# PI 40:3

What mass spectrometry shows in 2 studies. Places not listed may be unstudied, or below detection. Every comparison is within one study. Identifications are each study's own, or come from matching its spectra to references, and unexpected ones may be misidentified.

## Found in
* blood plasma (Gadus morhua) [1 study]
* ovary (Mytilus edulis) [1 study]
* testis (Mytilus edulis) [1 study]

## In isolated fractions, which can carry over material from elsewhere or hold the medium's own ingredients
* liver, microsomes (Gadus morhua) [1 study]